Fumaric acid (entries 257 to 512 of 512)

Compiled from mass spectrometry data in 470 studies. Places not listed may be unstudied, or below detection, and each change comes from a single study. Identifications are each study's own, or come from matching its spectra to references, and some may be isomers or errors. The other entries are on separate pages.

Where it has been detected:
skeletal muscle (Mus musculus)  1 study
visceral white adipose tissue (Mus musculus)  1 study
embryonic stem cells (Mus musculus)  1 study
prostate (Mus musculus)  1 study
fetal serum (Mus musculus)  1 study
Th1 cells (Mus musculus)  1 study
entorhinal cortex (Mus musculus)  1 study
primary visual cortex (Mus musculus)  1 study
induced renal tubular epithelial cells (Mus musculus)  1 study
mIMCD-3 cells (Mus musculus)  1 study
uterus (Mus musculus)  1 study
peritoneal macrophages (Mus musculus)  1 study
macrophages (Mus musculus)  1 study
striatum (Mus musculus)  1 study
bone marrow stromal cells (Mus musculus)  1 study
testis (Mus musculus)  1 study
leaf (Nicotiana tabacum with Enterobacter hormaechei)  1 study
root (Nicotiana tabacum)  1 study
liver (Oncorhynchus mykiss)  1 study
head kidney monocytes/macrophages (Oreochromis niloticus)  1 study
abdominal aorta (Oryctolagus cuniculus)  1 study
developing grain (Oryza sativa)  1 study
leaf (Oryza sativa)  1 study
leaf sheath (Oryza sativa)  1 study
colonic contents (Ovis aries)  1 study
longissimus dorsi muscle (Ovis aries)  1 study
rumen contents (Ovis aries)  1 study
fruit (Panax ginseng)  1 study
root (Panicum virgatum with Laccaria bicolor)  1 study
hepatopancreas (Penaeus vannamei)  1 study
mycelium (Penicillium italicum)  1 study
cultured cells (Phaeodactylum tricornutum)  1 study
mycelium (Phytophthora nicotianae)  1 study
leaf (Piper sarmentosum)  1 study
flower (Piper sarmentosum)  1 study
fruit (Piper sarmentosum)  1 study
root (Piper sarmentosum)  1 study
stem (Piper sarmentosum)  1 study
leaf (Pisum sativum)  1 study
hemolymph (Plagiodera versicolora)  1 study
phloem (Populus tremula)  1 study
cambium (Populus tremula)  1 study
expanding xylem (Populus tremula)  1 study
mature xylem (Populus tremula)  1 study
root (Populus tremula × Populus tremuloides)  1 study
root (Populus trichocarpa)  1 study
cultured cells (Prochlorococcus marinus)  1 study
cultured cells (Prymnesium sp.)  1 study
cultured cells (Pseudomonas aeruginosa)  1 study
colon (Rattus norvegicus)  1 study
myocardium (Rattus norvegicus)  1 study
trigeminal nucleus caudalis (Rattus norvegicus)  1 study
blood plasma (Rattus norvegicus)  1 study
kidney (Rattus norvegicus)  1 study
NRK-49F cells (Rattus norvegicus)  1 study
bark (Salix integra)  1 study
bark (Salix miyabeana)  1 study
flower (Salix songarica)  1 study
leaf (Salix songarica)  1 study
bark (Salix × jiangsuensis)  1 study
liver (Silurus meridionalis)  1 study
ovary (Solanum lycopersicum)  1 study
leaf (Solanum tuberosum)  1 study
shoot (Solanum tuberosum)  1 study
whole plant (Spirodela polyrhiza)  1 study
cultured cells (Streptococcus pyogenes)  1 study
embryo (Strongylocentrotus purpuratus)  1 study
immature Sertoli cells (Sus scrofa)  1 study
liver (Sus scrofa)  1 study
cultured cells (Thalassiosira sp.)  1 study
feces (Trachemys scripta elegans)  1 study
spike (Triticum aestivum)  1 study
grain flour (Triticum aestivum)  1 study
bloodstream form (Trypanosoma brucei)  1 study
cultured cells (Vibrio harveyi)  1 study
cultured cells (Vibrio parahaemolyticus)  1 study
leaf (Withania somnifera)  1 study
cultured cells (Yarrowia lipolytica)  1 study
leaf (Zea mays)  1 study
salt marsh sediment (microbial community)  1 study
grassland soil (microbial community)  1 study
forest soil (microbial community)  1 study
soil (microbial community with Glycine max)  1 study
rhizosphere (microbial community)  1 study
rhizosphere soil (microbial community)  1 study
rhizosphere soil (microbial community with Carthamus tinctorius)  1 study
compost (microbial community with Agaricus bisporus)  1 study
rhizosphere (microbial community with Nicotiana tabacum)  1 study
hot spring microbial mat (microbial community)  1 study
supragingival dental plaque (microbial community with Homo sapiens)  1 study
rhizosphere soil (microbial community with Glycine max)  1 study

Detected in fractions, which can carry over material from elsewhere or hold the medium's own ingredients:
cultured cells, culture medium (Akkermansia muciniphila)  1 study
seedling, exudate (Arabidopsis thaliana)  1 study
leaf surface, surface wash (Arabidopsis thaliana)  1 study
cultured cells, culture medium (Bacillus sp. HC-1)  1 study
cultured cells, culture medium (Bacillus subtilis)  1 study
cultured cells, cell extract (Escherichia coli)  1 study
cultured cells, outer membrane vesicles (Escherichia coli)  1 study
cell lysate, cell extract (Escherichia coli)  1 study
cultured cells, culture medium (Gordonia sp. HAEJ-1)  1 study
blood plasma, extracellular vesicles (Homo sapiens)  1 study
PANC-1 cells, culture medium (Homo sapiens)  1 study
Ect1/E6E7 cells, culture medium (Homo sapiens with Gardnerella vaginalis)  1 study
Ect1/E6E7 cells, culture medium (Homo sapiens with Lactobacillus crispatus)  1 study
End1/E6E7 cells, culture medium (Homo sapiens)  1 study
End1/E6E7 cells, culture medium (Homo sapiens with Gardnerella vaginalis)  1 study
End1/E6E7 cells, culture medium (Homo sapiens with Lactobacillus crispatus)  1 study
VK2/E6E7 cells, culture medium (Homo sapiens with Gardnerella vaginalis)  1 study
VK2/E6E7 cells, culture medium (Homo sapiens with Lactobacillus crispatus)  1 study
Caco-2 cells, culture medium (Homo sapiens)  1 study
cultured cells, culture medium (Lacticaseibacillus rhamnosus)  1 study
cultured cells, culture medium (Lactiplantibacillus plantarum)  1 study
cultured cells, culture medium (Lactobacillus crispatus)  1 study
cultured cells, outer membrane vesicles (Lactococcus lactis)  1 study
cultured cells, culture medium (Leucobacter sp. HA-1 with Bacillus sp. HC-1)  1 study
cultured cells, culture medium (Leucobacter sp. HA-1 with Gordonia sp. HAEJ-1)  1 study
cultured cells, culture medium (Morganella morganii)  1 study
proximal colon, mucus (Mus musculus)  1 study
mid colon, mucus (Mus musculus)  1 study
distal colon, mucus (Mus musculus)  1 study
MSIE cells, culture medium (Mus musculus)  1 study
mammary epithelial organoids, culture medium (Mus musculus)  1 study
mammary gland, culture medium (Mus musculus)  1 study
root, root exudates (Musa acuminata)  1 study
cultured cells, culture medium (Proteus mirabilis)  1 study
cultured cells, culture medium (Providencia stuartii)  1 study
cultured cells, culture medium (Rhizopus microsporus)  1 study
cultured cells, culture medium (Saccharomyces cerevisiae)  1 study
cultured cells, culture medium (Streptomyces sp. HU2014)  1 study
biological soil crust, soil water (microbial community)  1 study

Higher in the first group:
blood plasma of adult female C57BL/6 mice; adenine-induced chronic kidney disease (0.2% adenine diet, 6 weeks) vs normal diet: 2.1-fold (n=6)
cecal content of 7-week-old female C57BL/6 mice; Charles River (hyperparasitemia-susceptible) vs Jackson (resistant) vendor mice: 4.2-fold (n=6)
cecal content of 7-week-old female C57BL/6 mice; Envigo (hyperparasitemia-susceptible) vs Jackson (resistant) vendor mice: 3.2-fold (n=6)
Vibrio harveyi cells; Scytosiphon lomentaria polysaccharides vs untreated: 8.9-fold (n=6)
Chlamydomonas reinhardtii cells; high light vs normal light, wild type: 2.8-fold (n=4)
Chlamydomonas reinhardtii cells; high light vs normal light, vip1-1 mutant: 1.5-fold (n=4)
Chlamydomonas reinhardtii cells; vip1-1 mutant vs wild type, normal light: 1.5-fold (n=4)
Candida glabrata cells cultured in DMEM for 3 h; 1 mM L-asparagine vs unsupplemented, both ASN2 deletion: 4.8-fold (n=6)
culture supernatant of Saccharomyces cerevisiae CEN.PK strains grown in glucose minimal medium; engineered fumarate producer (with glycine) vs wild type: 300-fold (n=3)
culture supernatant of Saccharomyces cerevisiae CEN.PK strains grown in glucose minimal medium; engineered malate producer (with glycine) vs wild type: 82-fold (n=3)
Streptococcus pneumoniae D39 cells grown in chemically defined medium; manganese stress vs untreated: 1.5-fold (n=6)
Streptococcus pneumoniae D39 cells grown in chemically defined medium; zinc stress vs untreated: 1.5-fold (n=6)
Mesotaenium endlicherianum SAG 12.97 cells grown on solid medium; 3 h UV-B vs control light, at 4 h: 1.7-fold (n=3)
Mesotaenium endlicherianum SAG 12.97 cells grown on solid medium; 3 h UV-B vs control light, at 5 h: 2.6-fold (n=3)
Mesotaenium endlicherianum SAG 12.97 cells grown on solid medium; 3 h UV-B vs control light, at 6 h: 2.6-fold (n=3)
feces of mice; cefoperazone in drinking water vs clean water: 2.9-fold (n=5)
human feces; inflammatory bowel disease vs healthy controls: 5.4-fold (n=43)
immortalized mouse J2 macrophages; cowpox virus infection (MOI 0.5, 24 h) vs uninfected: 2.1-fold (n=6)
left kidneys of male C57BL/6J mice; unilateral ureteral obstruction (14 days) vs sham, Insig1 flox/flox controls: 2.9-fold (n=5)
left kidneys of male C57BL/6J mice; unilateral ureteral obstruction (14 days) vs sham, proximal tubule Insig1 knockout: 3.5-fold (n=5)
fully expanded leaves of 2-year-old Agave americana var. marginata plants; night (3 am) vs day (3 pm) harvest: 2-fold (n=3)
liver of mouse embryos in late gestation; embryonic day 19.5 vs 15.5: 2.3-fold (n=6)
liver of juvenile southern catfish (Silurus meridionalis); 10% fish meal replaced by Candida utilis vs basal fish meal diet: 2.2-fold (n=5)
liver of juvenile southern catfish (Silurus meridionalis); 20% fish meal replaced by Candida utilis vs basal fish meal diet: 2.1-fold (n=5)
liver of juvenile southern catfish (Silurus meridionalis); 30% fish meal replaced by Candida utilis vs basal fish meal diet: 2-fold (n=5)
spent culture medium of 3D organoids grown from primary mammary epithelial cells of TetO-cMYC/TetO-Neu/MMTV-rtTA mice; tumor (oncogenes induced) vs normal (never induced): 2.2-fold (n=4)
immortalized mouse small intestinal epithelial (MSIE) cells; 2 mM butyrate (2 days) vs untreated: 2.1-fold (n=4)
mature grains of Amaranthus cruentus; cultivar Hopi Red Dye vs Golden Giant: 1.7-fold (n=3)
shoots of 4-week-old soil-grown Arabidopsis thaliana plants; 6 days of water withholding vs well watered, wild type: 2.1-fold (n=5)
shoots of 4-week-old soil-grown Arabidopsis thaliana plants; 6 days of water withholding vs well watered, bri1 bak1 brl1 brl3 quadruple mutant: 2-fold (n=5)
skin biopsies from the lower leg of older human adults; acute wound edge day 7 vs unwounded skin: 1.8-fold (n=13)
skin biopsies from the lower leg of older human adults; chronic venous ulcer edge vs unwounded skin: 2.1-fold (n=9)
tubers of greenhouse-grown diploid potato lines; CE3130 scion vs CE3027 scion, both on CE3027 rootstock: 1.6-fold (n=5)
uterus of adult female Kunming White mice; sesame oil-induced decidualized horn vs contralateral control horn, day 8 of pseudopregnancy: 1.7-fold (n=5)
sterile-filtered whey from cow milk fermented 72 h by Lactococcus lactis; Acetobacter fabarum growth (72 h) vs mock incubation (72 h): 240-fold (n=3)
bodies (thorax and abdomen) of adult male Drosophila melanogaster (w1118CS); refed with glucose (1 h) vs fasted, on control diet: 2-fold (n=5)
bodies (thorax and abdomen) of adult male Drosophila melanogaster (w1118CS); refed with glucose (1 h) vs fasted, after 7 days of high sugar diet: 6.1-fold (n=5)
bodies (thorax and abdomen) of adult male Drosophila melanogaster (w1118CS); high sugar diet (7 days) vs control diet, both refed with glucose: 4.3-fold (n=5)
Lu-139 small cell lung carcinoma xenograft tumours grown subcutaneously in NOG mice; GNE-617 (collected day 5) vs no inhibitor, both on niacin-free diet: 2.4-fold (n=5)

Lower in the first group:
blood serum of 87-week-old female C57BL/6J mice; 8 h time-restricted feeding (fasted overnight) vs ad libitum feeding (not fasted): 1.6-fold (n=7)
Chlamydomonas reinhardtii cells; 14-day nutrient starvation vs 24 h growth, wild type: 2-fold (n=5)
Chlamydomonas reinhardtii cells; 14-day nutrient starvation vs 24 h growth, vip1-1 mutant: 3.4-fold (n=5)
culture supernatant of 1/10 LB medium supplemented with Bacillus sp. HC-1 cell-lysate supernatant; Leucobacter sp. HA-1 grown vs uninoculated, in medium with Bacillus sp. HC-1 lysate: 2.9-fold (n=3)
Candida glabrata cells incubated in DMEM; ASN2 deletion vs wild type, both 3 h in DMEM: 7.3-fold (n=6)
Candida glabrata cells cultured in DMEM for 3 h; ASN2 deletion vs wild type: 4.6-fold (n=6)
LB broth culture supernatant for Sphingomonas paucimobilis; Sphingomonas paucimobilis-conditioned vs uninoculated LB medium: 2.2-fold (n=3)
Candida albicans cells grown in YPD batch culture; atg1Δ vs ATG1-complemented, 48 h after inoculation: 2.4-fold (n=3)
Candida albicans cells grown in YPD batch culture; 48 h vs 24 h after inoculation (after glucose depletion), ATG1-complemented strain: 2.9-fold (n=3)
Candida albicans cells grown in YPD batch culture; 72 h vs 24 h after inoculation (after glucose depletion), ATG1-complemented strain: 2-fold (n=3)
cells of Klebsiella pneumoniae clinical isolate AJ218; pooled human serum (2 h) vs RPMI 1640 medium, strain AJ218: 1.6-fold (n=6)
cells of Klebsiella pneumoniae clinical isolate KPC2; pooled human serum (2 h) vs RPMI 1640 medium, strain KPC2: 1.8-fold (n=6)
cells of Streptococcus pyogenes strain SP444 (M4); pooled human serum vs RPMI 1640 medium: 3.4-fold (n=6)
Streptococcus pneumoniae D39 cells grown in chemically defined medium; spxB mutant vs wild type: 4.9-fold (n=6)
Streptococcus pneumoniae D39 cells grown in chemically defined medium; spxB lctO double mutant vs wild type: 2.6-fold (n=6)
Staphylococcus aureus RN4220 cells grown 5 h in basic medium; adapted citZ mutant vs initial transformant, both carrying pD4-19: 1.6-fold (n=3)
cells of clinical Acinetobacter baumannii isolates grown in LB medium to OD600 1.0; low-virulent vs high-virulent clinical strains: 2.5-fold (n=10)
dehulled developing grains from inferior spikelets of field-grown rice; elevated temperature vs ambient, inferior spikelets at 30 days after flowering: 1.6-fold (n=6)
embryos of developing Juglans mandshurica fruit; 50 vs 30 days after pollination: 4.4-fold (n=3)
embryos of developing Juglans mandshurica fruit; 70 vs 30 days after pollination: 3.1-fold (n=3)
embryos of developing Juglans mandshurica fruit; 90 vs 30 days after pollination: 2.4-fold (n=3)
colonic and rectal feces of neonatal Wistar rats; sodium butyrate vs saline for 2 weeks, both after hypoxic-ischemic brain damage: 1.6-fold (n=6)
feces of female C57BL/6J mice; antibiotic treatment vs untreated: 56-fold (n=8)
mature loquat (Eriobotrya japonica) honey made by honey bees vs floral nectar of loquat (Eriobotrya japonica); loquat honey vs loquat nectar: 3.8-fold (n=3)
leaves of wild soybean (Glycine soja) seedlings; ecotype GS2 vs ecotype GS1, both under low potassium stress: 1.7-fold (n=4)
leaves of field-grown rice during grain filling; 30 vs 15 days after flowering, ambient temperature: 1.5-fold (n=6)
rosette leaves of soil-grown Arabidopsis thaliana Col-0 plants; 10 mM NaCl vs no salt: 5.9-fold (n=6)
rosette leaves of soil-grown Arabidopsis thaliana Col-0 plants; stepwise salt acclimation to 25 mM NaCl vs no salt: 7.8-fold (n=6)
rosette leaves of soil-grown Arabidopsis thaliana Col-0 plants; stepwise salt acclimation to 50 mM NaCl vs no salt: 23-fold (n=6)
rosette leaves of soil-grown Arabidopsis thaliana Col-0 plants; stepwise salt acclimation to 75 mM NaCl vs no salt: 15-fold (n=6)
leaves of field-grown Vitis vinifera 'Malvasia Fina' vines; esca chlorotic leaves vs healthy vines: 1.6-fold (n=6)
mature rosette leaves of 35-day-old Arabidopsis thaliana Col-0 plants grown in short days; enolase (los2) mutant vs wild type: 1.8-fold (n=6)
rosette leaves of soil-grown Arabidopsis thaliana Col-0 plants; stepwise NaCl to 25 mM vs no added salt: 4.1-fold (n=5)
rosette leaves of soil-grown Arabidopsis thaliana Col-0 plants; stepwise NaCl to 50 mM vs no added salt: 13-fold (n=5)
rosette leaves of soil-grown Arabidopsis thaliana Col-0 plants; stepwise NaCl to 75 mM vs no added salt: 21-fold (n=5)
rosette leaves of soil-grown Arabidopsis thaliana Col-0 plants; 10 mM NaCl vs no added salt: 3.7-fold (n=6)
rosette leaves of soil-grown Arabidopsis thaliana Col-0 plants; stepwise acclimation to 25 mM NaCl vs no added salt: 8.6-fold (n=6)
rosette leaves of soil-grown Arabidopsis thaliana Col-0 plants; stepwise acclimation to 50 mM NaCl vs no added salt: 21-fold (n=6)
rosette leaves of soil-grown Arabidopsis thaliana Col-0 plants; stepwise acclimation to 75 mM NaCl vs no added salt: 59-fold (n=6)
youngest fully developed leaves of pea (Pisum sativum cv. Finale) plants grown under phosphate deficiency; 56 days (pod filling) vs 42 days (flowering), uninoculated: 2.8-fold (n=6)
spent culture medium of 3D organoids grown from primary mammary epithelial cells of TetO-cMYC/TetO-Neu/MMTV-rtTA mice; residual vs tumor: 2.3-fold (n=4)
thioglycollate-elicited peritoneal macrophages of 12-week-old C57BL/6 mice; FACS sorting vs directly pelleted: 2.3-fold (n=5)
thioglycollate-elicited peritoneal macrophages of 12-week-old C57BL/6 mice; antibody staining plus FACS sorting vs directly pelleted: 2.1-fold (n=5)
placenta of mouse embryos in late gestation; embryonic day 19.5 vs 15.5: 1.8-fold (n=6)
human Ramos Burkitt lymphoma cells; oligomycin (1 µM overnight) vs untreated, wild type: 1.5-fold (n=4)
polar metabolite extracts of mouse RAW 264.7 macrophage cells; LPS (100 ng/ml, 24 h) vs untreated: quantified only in control (n=3)
rhizosphere soil of flowering safflower (Carthamus tinctorius) in field plots in Yunnan; tobacco–safflower rotation at Longpan vs soybean–safflower rotation at Chenghai: 2.8-fold (n=6)
rhizosphere soil of flowering safflower (Carthamus tinctorius) in field plots in Yunnan; apple orchard intercropping at Lijiang vs soybean–safflower rotation at Chenghai: 2.9-fold (n=6)
developing grains of field-grown rice (Oryza sativa); 14 vs 7 days after flowering, cultivar 9311: 8-fold (n=4)
whole 11-day-old Arabidopsis thaliana seedlings grown on agar plates; 200 mM NaCl (24 h) vs no NaCl, wild type: 3.9-fold (n=3)
whole 11-day-old Arabidopsis thaliana seedlings grown on agar plates; ahp2,3,5 triple mutant vs wild type, without NaCl: 2.5-fold (n=3)
whole 11-day-old Arabidopsis thaliana seedlings grown on agar plates; arr1,10,12 triple mutant vs wild type, without NaCl: 3.5-fold (n=3)
whole 11-day-old Arabidopsis thaliana seedlings grown on agar plates; ahp2,3,5 triple mutant vs wild type, both 200 mM NaCl for 24 h: 1.8-fold (n=3)
whole 11-day-old Arabidopsis thaliana seedlings grown on agar plates; arr1,10,12 triple mutant vs wild type, both 200 mM NaCl for 24 h: 1.5-fold (n=3)
shoots of Lotus burttii B303 plants; NaCl up to 150 mM vs no added salt: 2.5-fold (n=6)
shoots of Lotus filicaulis plants; NaCl up to 150 mM vs no added salt: 1.7-fold (n=6)
shoots of Lotus japonicus Gifu B129 plants; NaCl up to 150 mM vs no added salt: 2-fold (n=6)
shoots of Lotus tenuis var. La Esmeralda plants; NaCl up to 150 mM vs no added salt: 2.2-fold (n=6)
shoots of Lotus uliginosus var. LE G27 plants; NaCl up to 150 mM vs no added salt: 3-fold (n=6)
shoots of Lotus burttii B303 plants; gradual NaCl stress up to 150 mM vs control: 1.9-fold (n=6)
shoots of Lotus filicaulis plants; gradual NaCl stress up to 150 mM vs control: 2.2-fold (n=6)
shoots of Lotus japonicus Gifu B-129 plants; gradual NaCl stress up to 150 mM vs control: 3.3-fold (n=6)
shoots of Lotus tenuis var. La Esmeralda plants; gradual NaCl stress up to 150 mM vs control: 2.6-fold (n=6)
shoots of Lotus uliginosus var. LE G27 plants; gradual NaCl stress up to 150 mM vs control: 4.2-fold (n=6)
shoots of Lotus burttii B303 plants; gradual NaCl up to 150 mM vs no added salt: 4.9-fold (n=6)
shoots of Lotus filicaulis plants; gradual NaCl up to 150 mM vs no added salt: 2.7-fold (n=6)
shoots of Lotus japonicus Gifu B129 plants; gradual NaCl up to 150 mM vs no added salt: 2.2-fold (n=6)
shoots of Lotus japonicus MG-20 plants; gradual NaCl up to 150 mM vs no added salt: 2.3-fold (n=6); this study has 2 more such comparisons
shoots of 28-day-old soil-grown Lotus japonicus Gifu plants; stepwise NaCl to 50 mM vs no salt: 1.6-fold (n=7)
shoots of 28-day-old soil-grown Lotus japonicus Gifu plants; stepwise NaCl to 100 mM vs no salt: 1.7-fold (n=7)
shoots of 28-day-old soil-grown Lotus japonicus Gifu plants; stepwise NaCl to 150 mM vs no salt: 1.9-fold (n=7)
shoots of 28-day-old soil-grown Lotus japonicus Gifu plants; 50 mM NaCl from germination vs no salt: 1.9-fold (n=7)
shoots of 28-day-old soil-grown Lotus japonicus Gifu plants; 75 mM NaCl from germination vs no salt: 3.7-fold (n=6)
shoots of 28-day-old soil-grown Lotus japonicus Gifu plants; gradual acclimation to 50 mM NaCl vs no salt: 2.3-fold (n=7)
shoots of 28-day-old soil-grown Lotus japonicus Gifu plants; gradual acclimation to 100 mM NaCl vs no salt: 2.3-fold (n=7)
shoots of 28-day-old soil-grown Lotus japonicus Gifu plants; gradual acclimation to 150 mM NaCl vs no salt: 2.6-fold (n=7)
shoots of 28-day-old soil-grown Lotus japonicus Gifu plants; 25 mM NaCl from germination vs no salt: 2-fold (n=6); this study has 2 more such comparisons
shoots of soil-grown Lotus japonicus Gifu plants at 28 days; 50 mM NaCl from day 8 vs no salt: 2.3-fold (n=6)
shoots of soil-grown Lotus japonicus Gifu plants at 28 days; NaCl stepwise to 100 mM vs no salt: 2.3-fold (n=6)
shoots of soil-grown Lotus japonicus Gifu plants at 28 days; NaCl stepwise to 150 mM vs no salt: 2.5-fold (n=6)
shoots of soil-grown Lotus japonicus Gifu plants at 28 days; 25 mM NaCl from germination vs no salt: 1.5-fold (n=5); this study has 2 more such comparisons
Toxoplasma gondii RH tachyzoites grown in human foreskin fibroblasts and harvested on ice; Kelch13/EPS15/PPG1 triple knockdown vs parental TIR1, both 36 h auxin: 2.4-fold (n=3)
taproots of greenhouse-grown sugarbeet (Beta vulgaris) plants; 120 d storage at 12 °C vs at harvest: 2.2-fold (n=6)
taproots of greenhouse-grown sugarbeet (Beta vulgaris) plants; storage at 12 °C vs 5 °C, both for 120 d: 2.1-fold (n=6)

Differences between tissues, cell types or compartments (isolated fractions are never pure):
Mus musculus; induced renal tubular epithelial cells vs the embryonic fibroblasts they were reprogrammed from, both untreated: 3.3-fold higher (n=3)
Kalanchoe fedtschenkoi; root tip vs mature leaf: 4.9-fold lower (n=3)
Kalanchoe fedtschenkoi; stem vs mature leaf: 9.4-fold lower (n=3)